**Metabolites in monocropped white peony (Paeonia lactiflora) roots at the first autumn sampling, positive-ion LC-MS**

White peony (Paeonia lactiflora) roots are a traditional Chinese medicine whose signature compounds include paeoniflorin and gallotannins. Roots from monocropped field plants in Jiangxi, China, were collected in September 2025, ground in liquid nitrogen and extracted with methanol, acetonitrile and water. Extracts were profiled by untargeted reversed-phase LC-MS in positive ion mode.

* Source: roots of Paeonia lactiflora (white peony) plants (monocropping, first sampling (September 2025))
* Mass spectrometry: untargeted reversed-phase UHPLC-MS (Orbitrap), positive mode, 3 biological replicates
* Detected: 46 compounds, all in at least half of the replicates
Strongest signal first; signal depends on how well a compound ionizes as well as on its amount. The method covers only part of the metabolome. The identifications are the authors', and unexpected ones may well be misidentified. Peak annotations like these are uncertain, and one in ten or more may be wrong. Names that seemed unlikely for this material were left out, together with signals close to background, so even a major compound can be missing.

* Choline
* Arginine
* Epicatechin
* Glutamine
* Proline
* Paeoniflorin
* Tyrosine
* Phenylalanine
* Glutamic acid
* Leucine
* Betulinic acid
* Valine
* Methionine
* Isoleucine
* Aspartic acid
* Pantothenic acid
* Threonine
* LPC 16:0
* Pro-Leu
* Paeonol
* Glucose 1-phosphate
* LPC 18:2
* Sucrose
* Lysine
* LPC 18:1
* LPE 16:0
* Methyl gallate
* 1,2,6-Tri-O-galloyl-beta-D-glucose
* Lactiflorin
* Adenosine
* Histidine
* 5'-Methylthioadenosine
* LPC 18:3
* 13-OxoODE
* MG 18:2
* DG 18:2_18:3
* Phytosphingosine
* UDP
* MG 18:1
* LPE 18:1
* Ascorbic acid
* PI 18:2
* Nicotinamide
* Pentagalloylglucose
* Guanosine
* MG 18:3

Choline and arginine lead, and arginine with the many other free amino acids (glutamine, proline, tyrosine, phenylalanine, glutamic acid) fits a storage root. Epicatechin and paeoniflorin are prominent, with paeonol, lactiflorin, methyl gallate and galloylglucoses representing peony's characteristic secondary metabolites.